## Medicarpin

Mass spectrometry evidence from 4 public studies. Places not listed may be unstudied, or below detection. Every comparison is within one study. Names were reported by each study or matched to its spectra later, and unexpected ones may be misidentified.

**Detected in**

- root (Glycine max); 1 study
- leaf (Medicago sativa); 1 study
- root (Medicago sativa); 1 study
- rhizosphere soil (microbial community with Arachis hypogaea); 1 study

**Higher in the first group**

- peanut-oilseed rape rotation vs peanut monoculture, in rhizosphere soil of field-grown peanut (Arachis hypogaea) plants at flowering in a long-term cropping experiment: 4.1x (n=7)
- 1 d rewatering after drought vs drought, cultivar Ganon 3, in roots of alfalfa (Medicago sativa) seedlings: 7.3x (n=6)
- 5 d rewatering after drought vs drought, cultivar Ganon 3, in roots of alfalfa (Medicago sativa) seedlings: 5.3x (n=6)
- drought-resistant WL168 vs drought-sensitive Ganon 3, both after 7 d drought, in roots of alfalfa (Medicago sativa) seedlings: 3.7x (n=6)

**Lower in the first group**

- salt stress vs untreated, in roots of soybean (Glycine max) plants: 2.8x (n=4)
- 7 d drought vs well watered, cultivar Ganon 3, in roots of alfalfa (Medicago sativa) seedlings: 1.8x (n=6)